== Streptomyces clavuligerus F613-1 mycelium metabolites at 24 h in rich versus low organic-nitrogen medium (HILIC, negative ion mode) ==

Streptomyces clavuligerus makes the β-lactamase inhibitor clavulanic acid, and its yield rises with richer organic nitrogen. Strain F613-1 was grown in shake flasks in MH medium (0.8% soybean peptone) or ML medium (0.4% soybean peptone), which are otherwise identical. Mycelium was harvested at 24 h, early in clavulanic acid production, washed, quenched and extracted for untargeted LC-MS.

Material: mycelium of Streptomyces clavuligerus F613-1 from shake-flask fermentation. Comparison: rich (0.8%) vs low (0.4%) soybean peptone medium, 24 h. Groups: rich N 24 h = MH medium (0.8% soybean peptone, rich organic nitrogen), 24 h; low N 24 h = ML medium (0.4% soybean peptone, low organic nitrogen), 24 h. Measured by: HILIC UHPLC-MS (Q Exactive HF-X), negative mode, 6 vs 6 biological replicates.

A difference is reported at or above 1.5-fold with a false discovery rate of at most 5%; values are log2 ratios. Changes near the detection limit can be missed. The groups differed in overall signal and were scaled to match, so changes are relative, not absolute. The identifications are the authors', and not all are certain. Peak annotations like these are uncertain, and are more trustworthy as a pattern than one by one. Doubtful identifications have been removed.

Of 65 compounds tested, 1 was higher and none lower in “rich N 24 h” than in “low N 24 h”.

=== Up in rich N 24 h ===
2-Aminoadipic acid: +0.7.

2-Aminoadipic acid, an intermediate of lysine catabolism, stands out, being higher in the richer medium. Its level is highest at 96 h under every condition sampled, so a higher value in the richer medium at this early time may partly reflect faster culture development.